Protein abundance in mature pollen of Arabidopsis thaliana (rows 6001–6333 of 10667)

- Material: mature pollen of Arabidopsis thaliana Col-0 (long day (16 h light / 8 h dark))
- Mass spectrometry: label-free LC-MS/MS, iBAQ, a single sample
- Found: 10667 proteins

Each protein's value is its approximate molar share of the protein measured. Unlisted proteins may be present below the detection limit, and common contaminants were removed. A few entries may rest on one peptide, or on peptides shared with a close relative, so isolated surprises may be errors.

Rank	Gene name	Protein	Amount (ppm)
6001	At3g62550	Adenine nucleotide alpha hydrolases-like superfamily protein	3.5
6002	AL7	PHD finger protein ALFIN-LIKE 7	3.5
6003	At4g01140	At4g01140	3.5
6004	NOI4	Protein NOI4	3.5
6005	CHR24	Protein CHROMATIN REMODELING 24	3.5
6006	At1g05060	(thale cress) hypothetical protein	3.5
6007	RPS10A	Small ribosomal subunit protein eS10z	3.5
6008	At4g12600	Ribosomal protein L7Ae/L30e/S12e/Gadd45 family protein	3.5
6009	CIPK20	CBL-interacting serine/threonine-protein kinase 20	3.5
6010	DEK3	DEK domain-containing chromatin-associated protein 3	3.5
6011	At5g41760	CMP-sialic acid transporter 1	3.5
6012	RABA5B	Ras-related protein RABA5b	3.5
6013	PAT15	Probable protein S-acyltransferase 15	3.5
6014	At1g44191	ECA1 gametogenesis related family protein	3.5
6015	At5g24970	Protein kinase superfamily protein	3.5
6016	At1g55830	(thale cress) hypothetical protein	3.5
6017	BRN2	RNA-binding protein BRN2	3.5
6018	RFS6	Probable galactinol--sucrose galactosyltransferase 6	3.5
6019	AT3G23570		3.5
6020	At4g02400	U3 ribonucleoprotein (Utp) family protein	3.5
6021	NDC1	Alternative NAD(P)H-ubiquinone oxidoreductase C1, chloroplastic/mitochondrial	3.5
6022	At4g23500	Pectin lyase-like superfamily protein	3.5
6023	ABCB24	ABC transporter B family member 24, mitochondrial	3.5
6024	At5g17010	D-xylose-proton symporter-like 2	3.5
6025	At5g35170	Adenylate kinase 5, chloroplastic	3.5
6026	SINAT2	E3 ubiquitin-protein ligase SINAT2	3.5
6027	At3g60270	Phytocyanin domain-containing protein	3.5
6028	RIN2	E3 ubiquitin protein ligase RIN2	3.5
6029	OSCA2.5	Hyperosmolality-gated Ca2+ permeable channel 2.5	3.5
6030	At2g30380	Uncharacterized protein	3.5
6031	At5g02390	(thale cress) hypothetical protein	3.5
6032	At5g57210	Rab-GAP TBC domain-containing protein	3.5
6033	ATE1		3.5
6034	At1g05785	Got1/Sft2-like vescicle transport protein family	3.5
6035	At5g41800	Probable GABA transporter 2	3.5
6036	HMGB6	High mobility group B protein 6	3.5
6037	At1g20430	Uncharacterized protein	3.5
6038	At2g44660	Dolichyl pyrophosphate Glc1Man9GlcNAc2 alpha-1,3-glucosyltransferase	3.5
6039	ACS7	1-aminocyclopropane-1-carboxylate synthase 7	3.5
6040	At1g06760	Histone H1.1	3.5
6041	AT4G16100		3.5
6042	VPS2.3	Vacuolar protein sorting-associated protein 2 homolog 3	3.5
6043	PDS5E	Sister chromatid cohesion protein PDS5 homolog E	3.5
6044	CCB4	Protein COFACTOR ASSEMBLY OF COMPLEX C SUBUNIT B CCB4, chloroplastic	3.5
6045	At2g46780	RRM domain-containing protein	3.5
6046	At3g04760	Pentatricopeptide repeat-containing protein At3g04760, chloroplastic	3.5
6047	SEND1	Single-strand DNA endonuclease 1	3.5
6048	RGS1	Regulator of G-protein signaling 1	3.4
6049	ERD6	Sugar transporter ERD6	3.4
6050	At1g77220	Protein LAZ1 homolog 1	3.4
6051	At1g24300	GYF domain-containing protein	3.4
6052	At4g33120	Uncharacterized protein	3.4
6053	BET11	Bet1-like SNARE 1-1	3.4
6054	At3g17668	ENA	3.4
6055	TUBG2	Tubulin gamma-2 chain	3.4
6056	At5g26740	Organic solute transporter ostalpha protein (DUF300)	3.4
6057	OTU7	OVARIAN TUMOR DOMAIN-containing deubiquitinating enzyme 7	3.4
6058	KIB4	F-box protein KIB4	3.4
6059	ATG18F	Autophagy-related protein 18f	3.4
6060	At4g24760	Alpha/beta-Hydrolases superfamily protein	3.4
6061	SR	Serine racemase	3.4
6062	SAT3	Serine acetyltransferase 3, mitochondrial	3.4
6063	At4g16563	Probable aspartyl protease At4g16563	3.4
6064	DIR15	Dirigent protein 15	3.4
6065	SECA1	Protein translocase subunit SECA1, chloroplastic	3.4
6066	CAD6	Probable cinnamyl alcohol dehydrogenase 6	3.4
6067	At1g53345	DHHA1 domain protein	3.4
6068	XCT	Protein XAP5 CIRCADIAN TIMEKEEPER	3.4
6069	At4g12230	Maspardin	3.4
6070	BAG1	BAG family molecular chaperone regulator 8, chloroplastic	3.4
6071	At1g77480	Aspartic proteinase Asp1	3.4
6072	SF1	Splicing factor-like protein 1	3.4
6073	SQE1	Squalene epoxidase 1	3.4
6074	NVL	Protein NO VEIN-LIKE	3.4
6075	UBA2B	UBP1-associated protein 2B	3.4
6076	At5g60500	Dehydrodolichyl diphosphate synthase 7	3.4
6077	At5g59140	Elongin-C	3.4
6078	At2g25740	Protein cereblon	3.4
6079	At1g04830	Ypt/Rab-GAP domain of gyp1p superfamily protein	3.4
6080	At3g13062	Polyketide cyclase/dehydrase and lipid transport superfamily protein	3.4
6081	AAP19-2	AP-1 complex subunit sigma-2	3.4
6082	At5g41980	(thale cress) hypothetical protein	3.4
6083	At1g63110	AT1G63110 protein	3.4
6084	At1g66855	Carbohydrate-binding X8 domain superfamily protein	3.4
6085	At2g04865	Protein MAIN-LIKE 2	3.4
6086	NPF5.11	Protein NRT1/ PTR FAMILY 5.11	3.4
6087	At3g02710	ARM repeat superfamily protein	3.4
6088	PME51	Probable pectinesterase/pectinesterase inhibitor 51	3.4
6089	CDS5	Phosphatidate cytidylyltransferase 5, chloroplastic	3.4
6090	AT5G64910		3.3
6091	ACS10	Probable aminotransferase ACS10	3.3
6092	CKL8	Casein kinase 1-like protein 8	3.3
6093	At3g03120	ADP-ribosylation factor	3.3
6094	PREP2	Presequence protease 2, chloroplastic/mitochondrial	3.3
6095	SMP2	Pre-mRNA-splicing factor SLU7-B	3.3
6096	At1g78690	N-acylphosphatidylethanolamine synthase	3.3
6097	ASK21	SKP1-like protein 21	3.3
6098	At5g38900	DSBA-like thioredoxin domain-containing protein	3.3
6099	DCP2	mRNA-decapping enzyme subunit 2	3.3
6100	At2g48060/At2g48040/At2g48050	Piezo-type mechanosensitive ion channel homolog	3.3
6101	At5g19900	PRLI-interacting factor A	3.3
6102	At1g79910	Regulator of Vps4 activity in the MVB pathway protein	3.3
6103	At5g38940	Germin-like protein subfamily 1 member 11	3.3
6104	At4g06599	Ubiquitin-like domain-containing CTD phosphatase	3.3
6105	AT5G43400		3.3
6106	MCM7	DNA replication licensing factor MCM7	3.3
6107	RIC1	CRIB domain-containing protein RIC1	3.3
6108	At3g08650	Putative zinc transporter At3g08650	3.3
6109	CB5LP	Cytochrome B5-like protein	3.3
6110	CPFTSY	Cell division protein FtsY homolog, chloroplastic	3.3
6111	MEX1	Maltose excess protein 1, chloroplastic	3.3
6112	XYLT	Beta-1,2-xylosyltransferase	3.3
6113	ATL80	RING-H2 finger protein ATL80	3.3
6114	SKIP17	F-box protein SKIP17	3.3
6115	CENH3	Histone H3-like centromeric protein CENH3	3.3
6116	At5g56900	Zinc finger CCCH domain-containing protein 64	3.3
6117	LSM1B	Sm-like protein LSM1B	3.3
6118	MHX	Magnesium/proton exchanger	3.3
6119	MOCS3	Adenylyltransferase and sulfurtransferase MOCS3	3.3
6120	At5g50330	Protein kinase domain-containing protein	3.3
6121	SIP2-1	Probable aquaporin SIP2-1	3.3
6122	CXE6	Probable carboxylesterase 6	3.3
6123	At2g32580	Transmembrane protein, putative (DUF1068)	3.3
6124	At2g23370	Cyclin delta-3	3.3
6125	ARD2	Acireductone dioxygenase 2	3.3
6126	KOC1	Protein KINASE OF THE OUTER CHLOROPLAST MEMBRANE 1	3.3
6127	At2g01600	Putative clathrin assembly protein At2g01600	3.3
6128	At2g13350	At2g13350	3.3
6129	At2g30990	AT2G30990 protein	3.3
6130	At1g09800	tRNA pseudouridine synthase	3.3
6131	At2g42475	MATH domain and coiled-coil domain-containing protein At2g42475	3.3
6132	VPS37-2	Vacuolar protein-sorting-associated protein 37 homolog 2	3.3
6133	At3g58180	Deoxyhypusine hydroxylase	3.3
6134	At4g16146	cAMP-regulated phosphoprotein 19-related protein	3.3
6135	At5g09620	Octicosapeptide/Phox/Bem1p family protein	3.3
6136	At3g05070	At3g05070	3.3
6137	At3g03560	Uncharacterized protein	3.3
6138	RABG2	Ras-related protein RABG2	3.3
6139	MDIS1	Protein MALE DISCOVERER 1	3.3
6140	At1g10720	BSD domain-containing protein	3.3
6141	CDKD-2	Cyclin-dependent kinase D-2	3.3
6142	HDA6	Histone deacetylase 6	3.3
6143	TBL8	Protein trichome birefringence-like 8	3.2
6144	NUP214	Nuclear pore complex protein NUP214	3.2
6145	PAI2	N-(5'-phosphoribosyl)anthranilate isomerase 2, chloroplastic	3.2
6146	At2g17350	At2g17350	3.2
6147	BRIZ1	BRAP2 RING ZnF UBP domain-containing protein 1	3.2
6148	HRD1B	ERAD-associated E3 ubiquitin-protein ligase HRD1B	3.2
6149	AT4G15960		3.2
6150	CYS7	Cysteine proteinase inhibitor 7	3.2
6151	NAGLU	Alpha-N-acetylglucosaminidase	3.2
6152	At5g12190	Splicing factor 3B subunit 6-like protein	3.2
6153	At5g57230	Thioredoxin superfamily protein	3.2
6154	AT1G07030		3.2
6155	At4g02650	Putative clathrin assembly protein At4g02650	3.2
6156	At3g52220	(thale cress) hypothetical protein	3.2
6157	At1g05150	Uncharacterized TPR repeat-containing protein At1g05150	3.2
6158	At5g66480	Uncharacterized protein	3.2
6159	At1g60990	Putative transferase At1g60990, chloroplastic	3.2
6160	CYP71B10	Cytochrome P450 71B10	3.2
6161	At5g60080	Protein kinase domain-containing protein	3.2
6162	At5g67290	Uncharacterized protein At5g67290	3.2
6163	ACC1	Acetyl-CoA carboxylase 1	3.2
6164	OXA1	Mitochondrial inner membrane protein OXA1	3.2
6165	PAT07	Probable protein S-acyltransferase 7	3.2
6166	AT1G16850		3.2
6167	TPPG	Probable trehalose-phosphate phosphatase G	3.2
6168	FAS2	Chromatin assembly factor 1 subunit FAS2	3.2
6169	DTX56	Protein DETOXIFICATION 56	3.2
6170	SPH22	S-protein homolog 22	3.2
6171	At4g32900	peptidyl-tRNA hydrolase	3.2
6172	At3g56060	Glucose-methanol-choline oxidoreductase N-terminal domain-containing protein	3.2
6173	CSLE1	Cellulose synthase-like protein E1	3.2
6174	At4g32750	(thale cress) hypothetical protein	3.2
6175	LPP4	Probable lipid phosphate phosphatase 4	3.2
6176	At5g24690	Uncharacterized protein At5g24690	3.2
6177	CRWN2	Protein CROWDED NUCLEI 2	3.2
6178	ARID5	AT-rich interactive domain-containing protein 5	3.2
6179	PHR1	Protein PHOSPHATE STARVATION RESPONSE 1	3.2
6180	NPF4.1	Protein NRT1/ PTR FAMILY 4.1	3.2
6181	At1g30910	MOSC domain-containing protein	3.2
6182	At1g50000	16S rRNA (uracil(1498)-N(3))-methyltransferase	3.2
6183	At5g48330	RCC1-like domain-containing protein	3.2
6184	At3g51640	Stress response NST1-like protein	3.2
6185	RBM25	RNA-binding motif protein 25	3.2
6186	BSL3	Serine/threonine-protein phosphatase BSL3	3.2
6187	At5g56340	RING-type E3 ubiquitin transferase	3.2
6188	At4g09620	Uncharacterized protein At4g09620	3.2
6189	PVA43	Vesicle-associated protein 4-3	3.2
6190	E2FE	E2F transcription factor-like E2FE	3.2
6191	HEMA2	Glutamyl-tRNA reductase 2, chloroplastic	3.2
6192	SAG21	Protein SENESCENCE-ASSOCIATED GENE 21, mitochondrial	3.1
6193	At1g03710	Uncharacterized protein	3.1
6194	At5g10290	Probable LRR receptor-like serine/threonine-protein kinase At5g10290	3.1
6195	SFC1	Mitochondrial succinate-fumarate transporter 1	3.1
6196	PBL26	Probable serine/threonine-protein kinase PBL26	3.1
6197	AT3G46930		3.1
6198	At4g24270	RRM domain-containing protein	3.1
6199	FTSHI1	Probable inactive ATP-dependent zinc metalloprotease FTSHI 1, chloroplastic	3.1
6200	At3g54760	Dentin sialophosphoprotein-like protein	3.1
6201	At5g38990	Probable receptor-like protein kinase At5g38990	3.1
6202	DXO1	NAD-capped RNA hydrolase DXO1	3.1
6203	KELP	RNA polymerase II transcriptional coactivator KELP	3.1
6204	IMP1A	Mitochondrial ATP-independent inner membrane protease subunit 1a	3.1
6205	AT3G57630		3.1
6206	BRIZ2	BRAP2 RING ZnF UBP domain-containing protein 2	3.1
6207	PAT13	Probable protein S-acyltransferase 13	3.1
6208	At1g15280	Uncharacterized protein At1g15280	3.1
6209	At3g50910	Netrin receptor DCC	3.1
6210	AT4G29960		3.1
6211	At4g18740	Rho termination factor	3.1
6212	At3g17380	TRAF-like family protein	3.1
6213	ASF1A	Probable histone chaperone ASF1A	3.1
6214	B3GALT7	Beta-1,3-galactosyltransferase 7	3.1
6215	At1g33610	Uncharacterized protein	3.1
6216	RZ1C	Glycine-rich RNA-binding protein RZ1C	3.1
6217	At4g30330	Small nuclear ribonucleoprotein E	3.1
6218	At4g01870	TolB protein-like protein	3.1
6219	At1g80470	F-box/FBD/LRR-repeat protein At1g80470	3.1
6220	GDPD2	Glycerophosphodiester phosphodiesterase GDPD2	3.1
6221	At1g30280	Chaperone DnaJ-domain superfamily protein	3.1
6222	HSD3	11-beta-hydroxysteroid dehydrogenase-like 3	3.1
6223	CXE13	Probable carboxylesterase 13	3.1
6224	MAD1	Mitotic spindle checkpoint protein MAD1	3.1
6225	BAC2	Mitochondrial arginine transporter BAC2	3.1
6226	At1g48970	Translation initiation factor eIF2B subunit delta	3.1
6227	PUB6	U-box domain-containing protein 6	3.1
6228	CPK15	Calcium-dependent protein kinase 15	3
6229	At5g65250	Transmembrane protein	3
6230	PIN8	Auxin efflux carrier component 8	3
6231	SKI3	Tetratricopeptide repeat protein SKI3	3
6232	AHL20	AT-hook motif nuclear-localized protein 20	3
6233	FEN1	Flap endonuclease 1	3
6234	At1g03140	Pre-mRNA-splicing factor 18	3
6235	At3g56360	DUF7804 domain-containing protein	3
6236	At1g63210	Transcription elongation factor SPT6-like	3
6237	At4g17900	Uncharacterized protein AT4g17900	3
6238	TET6	Tetraspanin-6	3
6239	At2g46260	BTB/POZ domain-containing protein At2g46260	3
6240	PEX10	Peroxisome biogenesis factor 10	3
6241	EMB514	Protein EMBRYO DEFECTIVE 514	3
6242	TFB1-1	General transcription and DNA repair factor IIH subunit TFB1-1	3
6243	GT-4	Trihelix transcription factor GT-4	3
6244	At1g19690	At1g19690	3
6245	OFUT4	O-fucosyltransferase 4	3
6246	MRS2-5	Magnesium transporter MRS2-5	3
6247	MED17	Mediator of RNA polymerase II transcription subunit 17	3
6248	At2g27285	Nuclear speckle splicing regulatory protein 1 N-terminal domain-containing protein	3
6249	ZHD11	Zinc-finger homeodomain protein 11	3
6250	At4g19970	Glycosyltransferase	3
6251	At5g45275	Major facilitator superfamily protein	3
6252	TUBB8	Tubulin beta-8 chain	3
6253	RABA1D	Ras-related protein RABA1d	3
6254	AGO5	Protein argonaute 5	3
6255	ASK18	SKP1-like protein 18	3
6256	UGT71B2	UDP-glycosyltransferase 71B2	3
6257	At3g19650	At3g19650	3
6258	At3g03340	Uncharacterized protein At3g03340	3
6259	DRP1D	Phragmoplastin DRP1D	3
6260	At1g70420	At1g70420/F17O7_4	3
6261	REM6	B3 domain-containing protein REM6	3
6262	At3g47660	Regulator of chromosome condensation (RCC1) family protein	3
6263	ECT4	YTH domain-containing protein ECT4	3
6264	HMGB9	High mobility group B protein 9	3
6265	OSCA2.1	Hyperosmolality-gated Ca2+ permeable channel 2.1	3
6266	AT3G01890		3
6267	SCAB3	Stomatal closure-related actin-binding protein 3	3
6268	PTB	Polypyrimidine tract-binding protein homolog 1	3
6269	At5g38840	FHA domain-containing protein	3
6270	At1g01725	Uncharacterized protein	3
6271	At5g43440	1-aminocyclopropane-1-carboxylate oxidase homolog 9	3
6272	POX1	Proline dehydrogenase 1, mitochondrial	3
6273	TOPP6	Serine/threonine-protein phosphatase PP1 isozyme 6	3
6274	ROPGAP7	Rho GTPase-activating protein 7	3
6275	At5g51510	(thale cress) hypothetical protein	3
6276	KINUB	Kinesin-like protein KIN-UB	3
6277	At2g05540	AT2G05540 protein	3
6278	TTL1	TPR repeat-containing thioredoxin TTL1	3
6279	KING1	SNF1-related protein kinase regulatory subunit gamma-1	3
6280	At2g19130	G-type lectin S-receptor-like serine/threonine-protein kinase At2g19130	3
6281	CYP26-2	Peptidyl-prolyl cis-trans isomerase CYP26-2, chloroplastic	2.9
6282	At2g20410	Expressed protein	2.9
6283	At3g25160	At3g25160	2.9
6284	At5g07360	Amidase family protein	2.9
6285	CHIP	E3 ubiquitin-protein ligase CHIP	2.9
6286	At2g06010	AT2G06010 protein	2.9
6287	At4g30620	Nucleoid-associated protein At4g30620, chloroplastic	2.9
6288	At5g51180	DUF676 domain-containing protein	2.9
6289	ABCE1	ABC transporter E family member 1	2.9
6290	PAT08	Protein S-acyltransferase 8	2.9
6291	RH35	DEAD-box ATP-dependent RNA helicase 35	2.9
6292	At1g58190	Uncharacterized protein At1g58190	2.9
6293	WHY1	Single-stranded DNA-binding protein WHY1, chloroplastic	2.9
6294	PP2A10	Protein PHLOEM PROTEIN 2-LIKE A10	2.9
6295	At1g67880	Beta-1,4-N-acetylglucosaminyltransferase family protein	2.9
6296	CHR5	Protein CHROMATIN REMODELING 5	2.9
6297	PCMP-H89	Putative pentatricopeptide repeat-containing protein At5g13230, mitochondrial	2.9
6298	At5g51140	RNA pseudouridine synthase 7	2.9
6299	PUP11	Probable purine permease 11	2.9
6300	MAP70.1	Microtubule-associated protein 70-1	2.9
6301	UCC3	Uclacyanin-3	2.9
6302	At3g25840	Protein kinase like protein	2.9
6303	PUB51	U-box domain-containing protein 51	2.9
6304	MAA3	Probable helicase MAGATAMA 3	2.9
6305	NUP50B	Nuclear pore complex protein NUP50B	2.9
6306	URT1	UTP:RNA uridylyltransferase 1	2.9
6307	At5g22620	Probable 2-carboxy-D-arabinitol-1-phosphatase	2.9
6308	At3g04490	Exportin-4	2.9
6309	FK	Delta(14)-sterol reductase	2.9
6310	RPI1	Probable ribose-5-phosphate isomerase 1	2.9
6311	FUT13	Alpha-(1,4)-fucosyltransferase	2.9
6312	PRORP2	Proteinaceous RNase P 2	2.9
6313	AT3G10630	Glycosyltransferase	2.9
6314	CPK28	Calcium-dependent protein kinase 28	2.9
6315	At3g26700	non-specific serine/threonine protein kinase	2.9
6316	PATROL1	Protein unc-13 homolog	2.9
6317	ARR1	Two-component response regulator ARR1	2.9
6318	ALKBH1A	DNA N(6)-methyladenine demethylase ALKBH1A	2.9
6319	TS2	Threonine synthase 2, chloroplastic	2.9
6320	UGT79B9	UDP-glycosyltransferase 79B9	2.9
6321	At5g15500	Ankyrin repeat family protein	2.9
6322	At3g23900	RNA recognition motif (RRM)-containing protein	2.9
6323	NRPB7	DNA-directed RNA polymerase II subunit 7	2.9
6324	At1g64110	AT1G64110 protein	2.9
6325	At5g44730	(thale cress) hypothetical protein	2.9
6326	MEMB12	Membrin-12	2.9
6327	VIP6	Protein CTR9 homolog	2.9
6328	At5g63000	Complex I assembly factor TIMMDC1, mitochondrial	2.9
6329	KIN14N	Kinesin-like protein KIN-14N	2.9
6330	At3g08947	ARM repeat superfamily protein	2.9
6331	NET1D	Protein NETWORKED 1D	2.9
6332	At4g12070	Uncharacterized protein At4g12070/F16J13_140	2.9
6333	PHD4	PHD finger-containing protein 4	2.9